Glutamine (entries 1 to 295 of 885)

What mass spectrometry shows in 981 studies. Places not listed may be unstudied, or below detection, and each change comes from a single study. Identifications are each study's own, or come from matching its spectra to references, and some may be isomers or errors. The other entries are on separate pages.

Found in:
* blood serum (Homo sapiens); 56 studies
* feces (Mus musculus); 54 studies
* blood serum (Mus musculus); 54 studies
* blood plasma (Homo sapiens); 52 studies
* feces (Homo sapiens); 40 studies
* liver (Mus musculus); 30 studies
* blood plasma (Mus musculus); 22 studies
* urine (Homo sapiens); 16 studies
* blood serum (Rattus norvegicus); 14 studies
* cecal contents (Mus musculus); 11 studies
* heart (Mus musculus); 11 studies
* colon contents (Mus musculus); 11 studies
* leaf (Arabidopsis thaliana); 9 studies
* brain (Mus musculus); 8 studies
* blood (Homo sapiens); 7 studies
* saliva (Homo sapiens); 6 studies
* hippocampus (Mus musculus); 6 studies
* cultured cells (Saccharomyces cerevisiae); 6 studies
* cultured cells (Staphylococcus aureus); 6 studies
* blood plasma (Bos taurus); 5 studies
* blood serum (Bos taurus); 5 studies
* cultured cells (Escherichia coli); 5 studies
* cecal contents (Gallus gallus); 5 studies
* colon (Mus musculus); 5 studies
* bone marrow-derived macrophages (Mus musculus); 5 studies
* blood plasma (Rattus norvegicus); 5 studies
* rumen fluid (Bos taurus); 4 studies
* milk (Bos taurus); 4 studies
* cultured cells (Chlamydomonas reinhardtii); 4 studies
* RAW264.7 cells (Mus musculus); 4 studies
* intestinal contents (Mus musculus); 4 studies
* leaf (Nicotiana tabacum); 4 studies
* blood serum (Ovis aries); 4 studies
* cecal contents (Rattus norvegicus); 4 studies
* liver (Rattus norvegicus); 4 studies
* blood serum (Sus scrofa); 4 studies
* root (Arabidopsis thaliana); 3 studies
* leaf (Arabidopsis thaliana with Pseudomonas syringae); 3 studies
* head (Drosophila melanogaster); 3 studies
* HEK293 cells (Homo sapiens); 3 studies
* breast milk (Homo sapiens); 3 studies
* red blood cells (Homo sapiens); 3 studies
* cerebral cortex (Mus musculus); 3 studies
* bone marrow-derived dendritic cells (Mus musculus); 3 studies
* kidney (Mus musculus); 3 studies
* gastrocnemius muscle (Mus musculus); 3 studies
* feces (Rattus norvegicus); 3 studies
* cultured cells (Salmonella enterica); 3 studies
* cultured cells (Schizosaccharomyces pombe); 3 studies
* tuber (Solanum tuberosum); 3 studies
* blood plasma (Sus scrofa); 3 studies
* bloodstream form (Trypanosoma brucei); 3 studies
* hindgut (Apis mellifera); 2 studies
* shoot (Arabidopsis thaliana); 2 studies
* feces (Bos taurus); 2 studies
* rectal contents (Bos taurus); 2 studies
* cultured cells (Candida albicans); 2 studies
* cultured cells (Candida glabrata); 2 studies
* blood serum (Capra hircus); 2 studies
* seed (Chenopodium quinoa); 2 studies
* intestinal contents (Cyprinus carpio); 2 studies
* larva (Danio rerio); 2 studies
* liver (Eleutheronema tetradactylum); 2 studies
* hepatopancreas (Eriocheir sinensis); 2 studies
* blood serum (Gallus gallus); 2 studies
* follicular fluid (Homo sapiens); 2 studies
* seminal plasma (Homo sapiens); 2 studies
* U2OS cells (Homo sapiens); 2 studies
* A549 cells (Homo sapiens); 2 studies
* AGS cells (Homo sapiens); 2 studies
* cerebrospinal fluid (Homo sapiens); 2 studies
* synovial fluid (Homo sapiens); 2 studies
* sputum (Homo sapiens); 2 studies
* THP-1 cells (Homo sapiens); 2 studies
* MDA-MB-231 cells (Homo sapiens); 2 studies
* cultured cells (Komagataella phaffii); 2 studies
* intestinal contents (Larimichthys crocea); 2 studies
* promastigotes (Leishmania donovani); 2 studies
* blood plasma (Macaca mulatta with Plasmodium knowlesi); 2 studies
* root (Medicago sativa); 2 studies
* lung (Mus musculus); 2 studies
* testis (Mus musculus); 2 studies
* placenta (Mus musculus); 2 studies
* tumor-associated macrophages (Mus musculus); 2 studies
* hepatocellular carcinoma (Mus musculus); 2 studies
* skeletal muscle (Mus musculus); 2 studies
* liver tumor (Mus musculus); 2 studies
* immortalized bone marrow-derived macrophages (Mus musculus); 2 studies
* quadriceps muscle (Mus musculus); 2 studies
* liver (Oncorhynchus mykiss); 2 studies
* seed (Oryza sativa); 2 studies
* grain (Oryza sativa); 2 studies
* blood plasma (Ovis aries); 2 studies
* longissimus dorsi muscle (Ovis aries); 2 studies
* cultured cells (Prochlorococcus marinus); 2 studies
* cultured cells (Pseudomonas aeruginosa); 2 studies
* cultured cells (Pseudomonas putida); 2 studies
* leaf (Solanum lycopersicum); 2 studies
* cultured cells (Streptococcus pneumoniae); 2 studies
* heart (Sus scrofa); 2 studies
* biceps femoris muscle (Sus scrofa); 2 studies
* feces (Sus scrofa); 2 studies
* cultured cells (Thalassiosira pseudonana); 2 studies
* leaf (Triticum aestivum); 2 studies
* leaf (Vitis vinifera); 2 studies
* whey (Acetobacter fabarum with Lactococcus lactis with Bos taurus); 1 study
* whey (Acetobacter ghanensis with Lactococcus lactis with Bos taurus); 1 study
* cultured cells (Acidithiobacillus ferrooxidans); 1 study
* intestinal contents (Acrossocheilus fasciatus); 1 study
* salivary gland (Aedes aegypti); 1 study
* skin (Ahaetulla prasina); 1 study
* cultured cells (Alexandrium pacificum); 1 study
* leaf (Amaranthus caudatus); 1 study
* seed (Amaranthus caudatus); 1 study
* leaf (Amaranthus cruentus); 1 study
* seed (Amaranthus cruentus); 1 study
* leaf (Amaranthus hypochondriacus); 1 study
* seed (Amaranthus hypochondriacus); 1 study
* jejunal contents (Anas platyrhynchos); 1 study
* skin (Anas platyrhynchos); 1 study
* feces (Andrias davidianus); 1 study
* whole body (Anopheles coluzzii with Plasmodium falciparum); 1 study
* embryo (Anopheles gambiae); 1 study
* abdomen (Apis mellifera); 1 study
* hemolymph (Apis mellifera); 1 study
* liver (Aquarana catesbeiana); 1 study
* leaf (Arabidopsis lyrata); 1 study
* leaf (Arabidopsis thaliana with Botrytis cinerea); 1 study
* whole plant (Arabidopsis thaliana); 1 study
* seedling (Arabidopsis thaliana); 1 study
* cell suspension culture (Arabidopsis thaliana); 1 study
* aerial parts (Arabidopsis thaliana); 1 study
* shoot (Arachis hypogaea); 1 study
* leaf (Arrhenatherum elatius); 1 study
* fine root (Arrhenatherum elatius); 1 study
* mycelium (Aspergillus fumigatus); 1 study
* thallus (Asterella gracilis); 1 study
* thallus (Athalamia hyalina); 1 study
* polyp (Aurelia coerulea); 1 study
* polyp (Aurelia coerulea with Bacillus paramycoides); 1 study
* fruiting body (Auricularia heimuer); 1 study
* grain (Avena sativa); 1 study
* coelomic fluid (Azumapecten farreri); 1 study
* cultured cells (Bacillus siamensis); 1 study
* taproot (Beta vulgaris); 1 study
* brain (Bombus terrestris); 1 study
* midgut (Bombyx mori); 1 study
* whole organism (Bombyx mori); 1 study
* Malpighian tubules (Bombyx mori); 1 study
* whole larva (Bombyx mori); 1 study
* lung (Bos grunniens); 1 study
* milk (Bos grunniens); 1 study
* jejunum (Bos grunniens); 1 study
* jejunum (Bos grunniens with Escherichia coli); 1 study
* jejunum (Bos grunniens with Escherichia coli with Pediococcus pentosaceus); 1 study
* liver (Bos taurus); 1 study
* rumen epithelium (Bos taurus); 1 study
* colostrum (Bos taurus); 1 study
* kefir (Bos taurus); 1 study
* mammary epithelial cells (Bos taurus); 1 study
* mammary gland (Bos taurus); 1 study
* leaf (Bougainvillea spectabilis); 1 study
* mesophyll cells (Brassica napus); 1 study
* guard cells (Brassica napus); 1 study
* shoot (Brassica napus); 1 study
* root (Brassica rapa); 1 study
* cultured cells (Brevibacterium epidermidis); 1 study
* fine root (Bromus erectus); 1 study
* milk (Bubalus bubalis); 1 study
* whole organism (Caenorhabditis elegans); 1 study
* L4/young adult (Caenorhabditis elegans); 1 study
* young adult (Caenorhabditis elegans); 1 study
* copepodite (Calanus helgolandicus with Calanus finmarchicus); 1 study
* leaf (Camellia sinensis); 1 study
* tea infusion (Camellia sinensis); 1 study
* milk (Camelus bactrianus); 1 study
* blood plasma (Canis lupus familiaris); 1 study
* ovary (Canis lupus familiaris); 1 study
* blood serum (Canis lupus familiaris); 1 study
* cerebrospinal fluid (Canis lupus familiaris); 1 study
* blood plasma (Capra hircus); 1 study
* semen (Capra hircus); 1 study
* skin (Capra hircus); 1 study
* rumen fluid (Capra hircus); 1 study
* testis (Capra hircus); 1 study
* rectal contents (Capra hircus); 1 study
* milk (Capra hircus); 1 study
* ovary (Capra hircus); 1 study
* uterus (Capra hircus); 1 study
* antler tip mesenchyme (Cervus nippon); 1 study
* cultured cells (Chaetoceros affinis); 1 study
* seed (Chenopodium album); 1 study
* seed (Chenopodium formosanum); 1 study
* leaf (Chimonobambusa quadrangularis); 1 study
* cultured cells (Chlorella sp.); 1 study
* Vero cells (Chlorocebus aethiops); 1 study
* cultured cells (Chromochloris zofingiensis); 1 study
* pistil (Clematis); 1 study
* cultured cells (Coscinodiscus granii); 1 study
* cultured cells (Coscinodiscus granii with Lagenisma coscinodisci); 1 study
* CHO cells (Cricetulus griseus); 1 study
* hindgut (Cyprinus carpio); 1 study
* hindgut (Cyprinus carpio with Aeromonas hydrophila); 1 study
* mycelium (Cytospora chrysosperma); 1 study
* xylem (Dalbergia odorifera); 1 study
* mycelium (Diaporthe nobilis with Bacillus velezensis); 1 study
* tuber (Dioscorea polystachya); 1 study
* bulbil (Dioscorea polystachya); 1 study
* whole body (Drosophila melanogaster); 1 study
* hemolymph (Drosophila melanogaster); 1 study
* muscle (Drosophila melanogaster); 1 study
* gut (Eisenia fetida); 1 study
* brain (Eleutheronema tetradactylum); 1 study
* intestine (Eleutheronema tetradactylum); 1 study
* epidermis (Epinephelus fuscoguttatus x Epinephelus lanceolatus); 1 study
* milk (Equus asinus); 1 study
* blood plasma (Equus caballus); 1 study
* milk (Equus caballus); 1 study
* floral nectar (Eriobotrya japonica); 1 study
* honey (Eriobotrya japonica); 1 study
* blood serum (Felis catus); 1 study
* feces (Felis catus); 1 study
* fine root (Festuca rubra); 1 study
* cultured cells (Fistulifera pelliculosa); 1 study
* root (Fragaria x ananassa); 1 study
* fruit (Fragaria x ananassa); 1 study
* fruit (Fragaria × ananassa); 1 study
* mycelium (Fusarium oxysporum); 1 study
* leaf (Galium mollugo); 1 study
* fine root (Galium mollugo); 1 study
* lung (Gallus gallus); 1 study
* lung (Gallus gallus with Avian orthoavulavirus 1); 1 study
* blood plasma (Gallus gallus); 1 study
* blood plasma (Gallus gallus with Mycoplasma synoviae); 1 study
* breast muscle (Gallus gallus); 1 study
* cecum (Gallus gallus); 1 study
* jejunal contents (Gallus gallus); 1 study
* feces (Gallus gallus); 1 study
* liver (Gallus gallus); 1 study
* subcutaneous adipose tissue (Gallus gallus domesticus); 1 study
* fruit peel (Garcinia mangostana); 1 study
* fruit flesh (Garcinia mangostana); 1 study
* tuber (Gastrodia elata with Heyndrickxia coagulans); 1 study
* leaf (Geranium pratense); 1 study
* fine root (Geranium pratense); 1 study
* trophozoites (Giardia duodenalis); 1 study
* trophozoites (Giardia duodenalis with Giardia lamblia virus); 1 study
* leaf (Ginkgo biloba); 1 study
* mycelium (Glomerella cingulata); 1 study
* hemolymph (Glossina morsitans morsitans); 1 study
* hypocotyl (Glycine max with Rhizoctonia solani); 1 study
* root (Glycine max); 1 study
* tempeh (Glycine max with Rhizopus sp.); 1 study
* seed (Glycine max); 1 study
* root (Glycine soja); 1 study
* cultured cells (Hannaella zeae); 1 study
* erythroblasts (Homo sapiens); 1 study
* SiHa cells (Homo sapiens); 1 study
* liver (Homo sapiens); 1 study
* HONE-1 cells (Homo sapiens); 1 study
* HL-60 cells (Homo sapiens); 1 study
* T47D cells (Homo sapiens); 1 study
* HAP1 cells (Homo sapiens); 1 study
* carotid atherosclerotic plaque (Homo sapiens); 1 study
* granulosa cells (Homo sapiens); 1 study
* KGN cells (Homo sapiens); 1 study
* nasal lavage fluid (Homo sapiens); 1 study
* vaginal secretion (Homo sapiens); 1 study
* iPSC-derived neural cells (Homo sapiens); 1 study
* vagina (Homo sapiens); 1 study
* brain organoids (Homo sapiens); 1 study
* Huh7 cells (Homo sapiens); 1 study
* H1792 cells (Homo sapiens); 1 study
* bronchoalveolar lavage fluid (Homo sapiens); 1 study
* colostrum (Homo sapiens); 1 study
* HK-2 cells (Homo sapiens); 1 study
* dried blood spot (Homo sapiens); 1 study
* endometrial cancer cells (Homo sapiens); 1 study
* stomach (Homo sapiens); 1 study
* diabetic foot ulcer (Homo sapiens with Staphylococcus aureus); 1 study
* colon (Homo sapiens); 1 study
* THLE-2 cells (Homo sapiens); 1 study
* RPTEC/TERT1 cells (Homo sapiens); 1 study
* monocytes (Homo sapiens); 1 study
* CD14+ monocytes (Homo sapiens); 1 study
* thrombus (Homo sapiens); 1 study
* nasal mucosa (Homo sapiens); 1 study
* adipose tissue (Homo sapiens); 1 study
* skin fibroblasts (Homo sapiens); 1 study
* tear fluid (Homo sapiens); 1 study
* platelets (Homo sapiens); 1 study
* A549 cells (Homo sapiens with Alphainfluenzavirus influenzae); 1 study
* pluripotent stem cells (Homo sapiens); 1 study
* definitive endoderm (Homo sapiens); 1 study
* kidney (Homo sapiens); 1 study